Targeted central metabolites and amino acids in Staphylococcus aureus RN4220 cells

Cells of the laboratory Staphylococcus aureus strain RN4220, without any added plasmid, were grown for five hours in a peptone–yeast extract medium, collected on filters and extracted. A targeted liquid chromatography–tandem mass spectrometry panel measured proteinogenic amino acids, urea-cycle intermediates and a few central carbon metabolites. This strain is the plasmid-free reference in a study of how receiving a bacteriocin gene cluster affects host metabolism.

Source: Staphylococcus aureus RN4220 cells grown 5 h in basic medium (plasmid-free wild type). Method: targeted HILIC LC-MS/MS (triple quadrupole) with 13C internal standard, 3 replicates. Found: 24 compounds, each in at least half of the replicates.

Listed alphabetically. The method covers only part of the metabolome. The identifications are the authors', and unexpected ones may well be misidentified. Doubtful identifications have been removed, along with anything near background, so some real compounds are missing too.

  Acetyl-CoA
  Alanine
  Arginine
  Argininosuccinic acid
  Asparagine
  Aspartic acid
  Glutamic acid
  Glutamine
  Glycine
  Histidine
  Leucine or Isoleucine
  Lysine
  Methionine
  Ornithine
  Phenylalanine
  Phosphoenolpyruvic acid
  Proline
  Serine
  Succinic acid
  Threonine
  Tryptophan
  Tyrosine
  Urea
  Valine

This is a preselected panel rather than a survey: amino acids, urea-cycle intermediates and a few central metabolites such as succinate, phosphoenolpyruvate and acetyl-CoA were sought.